## Intestinal short-chain fatty acids in kidney-injured mice given Clostridium butyricum spores

Mice with acute kidney injury from bilateral renal ischemia-reperfusion received oral Clostridium butyricum spores or no spores. The spores survive stomach acid and germinate in the colon, where this bacterium ferments carbohydrates mainly to butyrate and acetate. Short-chain fatty acids were measured in intestinal contents by targeted GC-MS.

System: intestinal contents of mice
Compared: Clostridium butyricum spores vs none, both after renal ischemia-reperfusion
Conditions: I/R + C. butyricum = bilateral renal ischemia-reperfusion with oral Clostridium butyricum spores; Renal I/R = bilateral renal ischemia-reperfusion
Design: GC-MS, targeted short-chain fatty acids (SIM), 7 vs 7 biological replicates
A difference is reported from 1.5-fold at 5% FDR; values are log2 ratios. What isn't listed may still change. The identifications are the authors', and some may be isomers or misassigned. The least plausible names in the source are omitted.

Of 7 compounds tested, 3 were higher and none lower in “I/R + C. butyricum” than in “Renal I/R”.

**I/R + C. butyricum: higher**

| name | log2 fold change |
| --- | --- |
| Caproic acid | +1.4 |
| Valeric acid | +1.3 |
| Butyric acid | +1.3 |

Butyric, valeric and caproic acids are about 2.4–2.6-fold higher with spores. These acids remain below the levels of uninjured mice, and better recovery of the treated animals could contribute alongside direct bacterial production.